Metabolites of Euglena gracilis cells in normal medium, negative-ion LC-MS

Euglena gracilis is a freshwater flagellate with chloroplasts acquired from a green alga, and it stores carbohydrate as the β-1,3-glucan paramylon. Cells grown in normal medium were harvested on day 8, quenched in liquid nitrogen and extracted with methanol, acetonitrile and water. The extract was profiled by reverse-phase LC-MS in negative ion mode.

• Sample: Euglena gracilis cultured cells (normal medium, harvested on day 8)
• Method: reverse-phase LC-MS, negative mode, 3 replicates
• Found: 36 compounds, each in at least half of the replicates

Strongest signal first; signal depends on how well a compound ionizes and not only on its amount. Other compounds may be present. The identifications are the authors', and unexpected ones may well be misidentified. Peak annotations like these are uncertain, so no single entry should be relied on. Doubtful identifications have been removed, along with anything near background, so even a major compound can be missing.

alpha-Linolenic acid; Phosphate; Arachidonic acid; Linoleic acid; AMP; UMP; Asparagine; Sedoheptulose 7-phosphate; GMP; Alanine; Citric acid; Tryptophan; Aspartic acid; 3-Phosphoglyceric acid.
myo-Inositol; Succinic acid; Leucine; GABA; UDP-galactose; N-Acetylglucosamine 6-phosphate; Threonine; NADP+; Serine; FMN; Phosphoserine; 6-Phosphogluconic acid; UDP; Phosphoenolpyruvic acid.
ADP-ribose; Thiamine monophosphate; Hypoxanthine; Ribose; Glutathione disulfide; 2-Oxoglutaric acid; UDP-N-acetylglucosamine; CDP.

Free polyunsaturated fatty acids (alpha-linolenic, arachidonic and linoleic acid) rank highest together with phosphate, which fits an organism that makes C20 polyunsaturated fatty acids. Nucleoside monophosphates follow, and sugar-phosphate intermediates of glycolysis and the pentose phosphate pathway are also present, including sedoheptulose 7-phosphate, 3-phosphoglycerate, phosphoenolpyruvate and 6-phosphogluconate. Intensities across different compounds also reflect how well each one ionizes.